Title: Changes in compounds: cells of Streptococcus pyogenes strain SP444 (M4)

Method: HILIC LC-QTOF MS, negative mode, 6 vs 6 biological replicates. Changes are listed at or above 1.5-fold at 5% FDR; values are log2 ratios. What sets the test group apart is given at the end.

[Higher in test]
metabolite	log2 fold change	consistent replicates
Valine	+3.3	6/6
Alanine	+2.9	6/6
Tryptophan	+2.5	6/6
Histidine	+1.9	6/6
Isoleucine	+1.8	6/6
Ala-Gly	+1.4	6/6
Leucine	+1.4	6/6
Phenylalanine	+1.3	6/6
Proline	+1.2	6/6
Tyrosine	+0.9	6/6
Glutamic acid	+0.8	6/6

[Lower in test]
metabolite	log2 fold change	consistent replicates
Carbamoylaspartic acid	-9.4	6/6
Orotic acid	-5.1	6/6
Uracil	-4.2	6/6
UDP-N-acetylglucosamine	-3.7	6/6
2-Oxoglutaric acid	-3.7	6/6
3-Phosphoglyceric acid	-3.4	6/6
Phosphoenolpyruvic acid	-2.6	6/6
ADP	-2.3	6/6
Pantothenic acid	-1.8	6/6
Coenzyme A	-1.6	6/6
dCMP	-1.2	5/6
CMP	-1.2	6/6
Glutathione	-1.1	6/6
AMP	-0.9	6/6
Adenine	-0.7	6/6
UDP	-0.7	6/6
Asparagine	-0.7	6/6
Adenosine	-0.6	6/6

What differed: pooled human serum vs RPMI 1640 medium. SP444 is an M4 blood isolate of Streptococcus pyogenes. Cells grown overnight in rich broth were held for 2 h in pooled human serum or in RPMI 1640 medium, then quenched in cold PBS, washed and extracted. Polar metabolites were profiled by HILIC LC–MS in negative ion mode against authentic standards.

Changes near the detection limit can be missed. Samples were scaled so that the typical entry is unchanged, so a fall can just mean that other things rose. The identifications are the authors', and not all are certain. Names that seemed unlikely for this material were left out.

Carbamoylaspartate and orotate, intermediates of de novo pyrimidine synthesis, and uracil are far lower in serum. Valine, alanine, isoleucine, leucine and other amino acids are higher in serum-exposed cells, which may partly reflect the different amino acid content of the two media.